## GC-MS metabolites in summer needles of Chinese cedar (Cryptomeria fortunei)

Needles were taken from secondary branches in the middle canopy of young mature Chinese cedar trees growing in Nanjing, China, on a sunny early-July afternoon, and flash-frozen. Extracts were derivatized by methoximation and silylation and analysed by gas chromatography-mass spectrometry, a method best suited to small polar primary metabolites such as sugars, organic acids and amino acids. Chinese cedar needles are valued as a source of terpenoids and flavonoids.

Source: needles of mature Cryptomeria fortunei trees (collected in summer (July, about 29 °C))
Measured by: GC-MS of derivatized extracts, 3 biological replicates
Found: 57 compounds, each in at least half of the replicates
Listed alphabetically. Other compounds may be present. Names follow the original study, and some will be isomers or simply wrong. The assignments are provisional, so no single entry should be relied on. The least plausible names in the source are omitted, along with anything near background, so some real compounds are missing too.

4-Hydroxybenzoic acid
Alanine
alpha-Tocopherol
Arabinose
Aspartic acid
beta-Alanine
Citric acid
Coniferin
Dehydroascorbic acid
Epicatechin
Ethanolamine
Fructose 6-phosphate
Fumaric acid
GABA
Galactose
Galactosylglycerol
Galacturonic acid
Glucose 6-phosphate
Glutamic acid
Glyceric acid
Glycerol
Glycine
Glycolic acid
Isoleucine
Lactic acid
Lauric acid
Linoleic acid
Malic acid
Methionine
MG 16:0
N-Acetylglutamic acid
Nicotinic acid
Palmitic acid
Phenylalanine
Pinitol
Pipecolic acid
Proline
Pyroglutamic acid
Pyruvic acid
Quinic acid
Rhamnose
Ribose
Sedoheptulose
Serine
Shikimic acid
Stearic acid
Stigmasterol
Succinic acid
Sucrose
Threonine
Trehalose
Tryptophan
Uracil
Urea
Uridine
Valine
Xylose

The compounds span soluble sugars and sugar phosphates, the cyclitol pinitol that is typical of conifers, tricarboxylic acid cycle intermediates, amino acids and free fatty acids. Phenolics are also represented, including the monolignol glucoside coniferin and the flavan-3-ol epicatechin, alongside the shikimate-pathway acids quinic and shikimic acid. The list is not ranked by abundance.